== Metabolites detected in feces of mice with DSS-induced colitis and exercise intervention ==

Fresh fecal pellets were taken from mice given dextran sulfate sodium (DSS), a chemical added to drinking water that damages the colonic lining and causes colitis resembling human ulcerative colitis. Some of the mice also underwent an exercise programme. The study asks whether gut-microbe-derived lipids, notably a keto fatty acid made from the omega-3 alpha-linolenic acid, link physical activity to protection of the colon. The names here were identified by untargeted liquid chromatography–mass spectrometry and cover all groups together.

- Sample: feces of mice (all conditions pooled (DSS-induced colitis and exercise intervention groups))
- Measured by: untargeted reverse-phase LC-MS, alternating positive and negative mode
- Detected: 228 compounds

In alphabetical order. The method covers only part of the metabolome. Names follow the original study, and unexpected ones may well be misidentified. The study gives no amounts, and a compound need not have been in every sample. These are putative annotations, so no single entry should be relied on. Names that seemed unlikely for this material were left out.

1-Methylguanine; 12,13-DiHOME; 12-Ketolithocholic acid; 13-HODE; 2-Aminoadipic acid; 2-Hydroxy-3-methylpentanoic acid; 3,4-Dihydroxyphenylacetic acid; 3-(3-Hydroxyphenyl)propanoic acid; 3-Hydroxydecanoic acid; 3-Hydroxydodecanoic acid; 3-Methyl-2-oxovaleric acid; 4-Acetamidobutanoic acid; 4-Hydroxybenzaldehyde.
4-Hydroxybenzoic acid; 4-Hydroxyphenylacetic acid; 5'-Methylthioadenosine; 5-Hydroxyindoleacetic acid; 7-Ketodeoxycholic acid; 9,12,13-TriHOME; 9-OxoODE; Adenine; Adenosine; Adrenic acid; Ala-Leu; Ala-Phe; Alanine.
alpha-Linolenic acid; alpha-Tocopherol; Arabinose; Arachidonic acid; Arg-Phe; Arginine; Asn-Ile; Aspartic acid; Azelaic acid; Benzoic acid; beta-Muricholic acid; Betaine; Biotin.
Capric acid; Caproic acid; Caprylic acid; CAR 12:0; CAR 16:0; CAR 16:1; CAR 18:0; CAR 18:1; CAR 18:2; CAR 4:0; Cer 18:1;O2/16:0; Cholic acid; Choline.
Citric acid; Creatine; Creatinine; Cyclo(Pro-Val); Cytidine; Deoxyadenosine; Deoxycholic acid; Deoxyguanosine; Deoxyinosine; Deoxyuridine; Desaminotyrosine; Dihomo-gamma-linolenic acid; Dihydroferulic acid.
Docosapentaenoic acid; Enterolactone; EPA; Equol; FA 20:1; FA 20:2; FA 22:6; Ferulic acid; Fucose; gamma-Glu-Leu; gamma-Glu-Phe; gamma-Glu-Tyr; gamma-Glu-Val.
gamma-Tocopherol; Gln-Leu; Gln-Phe; Glu-Leu; Glu-Met; Glu-Phe; Gluconic acid; Glutamic acid; Glutaric acid; Gly-Leu; Gly-Phe; Gly-Tyr; Glyceric acid.
Guanine; Guanosine; Heptadecanoic acid; Hippuric acid; Histidine; HODE; Hydrocinnamic acid; Hydroxyisocaproic acid; Hydroxyphenyllactic acid; Hyocholic acid; Hyodeoxycholic acid; Hypoxanthine; Indole-3-acetic acid.
Indole-3-carboxaldehyde; Indole-3-propionic acid; Indolelactic acid; Indoxyl sulfate; Inosine; Isolithocholic acid; Isovaleric acid; Kynurenic acid; Lactic acid; Lauric acid; Leucine; Linoleic acid; Lithocholic acid.
LPA 16:0; LPA 18:1; LPC 16:0; LPC 16:1; LPC 18:0; LPC 18:1; LPC 18:2; LPE 16:0; LPE 16:1; LPE 18:0; LPE 18:1; LPE 18:2; Lys-Leu.
Lys-Phe; Lys-Tyr; Lysine; Malic acid; Maltose; Met-Glu; Met-Leu; Methionine sulfoxide; MG 18:2; Myristic acid; Myristoleic acid; N-Acetylaspartic acid; N-Acetylleucine.
N-Acetylmethionine; N-Acetylneuraminic acid; N-Acetylphenylalanine; N-Acetyltyrosine; N1-Acetylspermidine; N6-Acetyllysine; Nicotinamide; Nicotinic acid; Oleic acid; Oleoyl ethanolamide; omega-Muricholic acid; Ornithine; Palmitamide.
Palmitic acid; Palmitoleic acid; Palmitoylethanolamide; Pantothenic acid; PC 16:0_20:4; PC 16:0_22:6; Pentadecanoic acid; Phe-Ala; Phe-Gly; Phe-Leu; Phe-Phe; Phe-Pro; Phe-Tyr.
Phe-Val; Phenol sulfate; Phenylacetic acid; Phenylacetylglycine; Phenylalanine; Phenyllactic acid; Phenylpropionylglycine; Phytosphingosine; Pimelic acid; Pro-Hyp; Proline; Protocatechuic acid; Pyridoxine.
Pyroglutamic acid; Raffinose; Riboflavin; Sebacic acid; Ser-Leu; Ser-Phe; Serine; Soyasaponin beta-A; Soyasaponin I; Sphinganine; Stachyose; Suberic acid; Sucrose.
Syringic acid; Taurine; Tauro-beta-muricholic acid; Taurocholic acid; Taurohyodeoxycholic acid; Taurolithocholic acid; Thiamine; Thr-Leu; Thr-Phe; Thr-Trp; Thymidine; Thymine; Tiglylcarnitine.
Tryptophan; Tyr-Glu; Tyr-Gly; Tyr-Ile; Tyr-Leu; Tyr-Pro; Tyrosine; Uracil; Uric acid; Uridine; Val-Ile; Val-Leu; Val-Phe.
Valeric acid; Valine; Vanillic acid; Xanthine; Xanthosine; Xanthurenic acid; Xylose.

The list combines host and microbial chemistry. It includes rodent-type bile acids such as beta- and omega-muricholic acid, alongside secondary bile acids like deoxycholic and lithocholic acid that gut bacteria produce. Soy-derived compounds such as soyasaponins, equol, raffinose and stachyose probably come from the chow, and the many dipeptides and bacterial aromatic acids are typical of fecal material.